Polar lipids of cultured mouse hepatocytes treated with a control knockdown (negative ion mode)

Mouse hepatocytes in culture were treated with a non-targeting control for gene knockdown. They serve as the baseline for knockdowns of liver genes in the same cells. Lipids were extracted and measured by reversed-phase LC-MS in negative ion mode, which favours phospholipids, sphingolipids and free fatty acids.

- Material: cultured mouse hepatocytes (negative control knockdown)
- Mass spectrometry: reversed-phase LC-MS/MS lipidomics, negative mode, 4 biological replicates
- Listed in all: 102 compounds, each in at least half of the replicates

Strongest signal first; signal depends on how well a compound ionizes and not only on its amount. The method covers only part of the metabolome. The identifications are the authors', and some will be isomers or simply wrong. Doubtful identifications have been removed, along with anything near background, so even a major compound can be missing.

PC 16:0_18:1; PC 18:0_18:1; PE 18:0_20:4; PI 18:0_20:4; PC 18:1_18:1; PI 18:0_20:3; PS 18:0_20:4; PC 16:0_18:2; SM 18:1;O2/24:1; PC 18:0_20:4; PE 18:1_20:4; PE 18:1_18:1; PC 16:0_20:4; PC 18:0_20:3; Cer 18:1;O2/16:0; PE 16:0_20:4; Cer 18:1;O2/24:1; SM 18:1;O2/16:0; PS 18:0_22:6; PE 18:0_22:6; PC 16:0_20:3; PE 18:0_20:3; PS 18:0_18:1; PC 18:1_20:4; PE 18:0_18:1; HexCer 18:1;O2/24:1; PC 18:0_22:6; PE 16:0_22:6; PI 18:0_18:1; Cer 18:1;O2/24:0.
PC 16:0_22:6; PE 18:1_22:6; PC 16:0_16:1; SM 18:1;O2/22:0; HexCer 18:1;O2/22:0; PG 16:0_18:1; SM 18:1;O2/24:0; HexCer 18:1;O2/24:0; PE O-16:1_22:6; Cer 18:1;O2/22:0; PI 18:0_22:6; PE O-16:1_20:4; PI 18:1_20:4; PS 18:0_20:3; PE 16:0_18:1; PI 16:0_20:4; HexCer 18:1;O2/16:0; CL 18:1_18:1_18:2_18:2; CL 18:1_18:2_18:2_18:2; PC 18:1_22:6; LPC 18:0; CL 16:0_18:1_18:1_18:2; PS 18:0_18:2; PC 16:0_16:0; PE O-18:1_22:6; CL 18:2_18:2_18:2_18:2; PE 18:1_18:2; CL 16:0_16:0_18:1_18:1; CL 18:1_18:1_18:1_18:2; PE O-18:1_20:4.
FA 20:3; CL 16:0_18:1_18:1_18:1; SM 18:1;O2/18:0; CL 16:1_18:1_18:1_18:2; PS 16:0_18:1; PG 18:0_18:1; FA 20:4; PS 16:0_22:6; FA 22:6; Cer 18:1;O2/18:0; SM 18:1;O2/23:0; CL 16:1_18:1_18:2_18:2; PI 18:0_22:5; Cer 18:0;O2/16:0; CL 16:0_16:1_18:1_18:1; PC 16:0_18:0; SM 18:1;O2/20:0; PS 18:0_22:5; Cer 18:1;O2/20:0; CL 18:0_18:1_18:1_18:2; LPE 18:0; CL 16:1_18:2_18:2_18:2; LPC 16:0; Cer 18:1;O2/23:0; PC 14:0_16:0; FA 20:1; PI 16:0_22:6; PI 18:0_22:4; LPI 18:0; CL 16:0_16:1_18:1_18:2.
Cer 18:0;O2/24:1; HexCer 18:1;O2/18:0; LPC 18:1; CL 16:0_18:0_18:1_18:1; Cer 18:0;O2/24:0; PS 18:0_22:4; PE 16:0_16:1; FA 20:2; Cer 18:0;O2/22:0; ST 27:1;O;S; CL 18:0_18:1_18:1_18:1; FA 22:5.

Oleate-containing phosphatidylcholines lead the list. They are followed by arachidonate-containing phosphatidylethanolamine and phosphatidylinositol, the typical membrane composition of liver cells. Cardiolipins, carrying mainly oleate and linoleate, mark the mitochondrial inner membrane.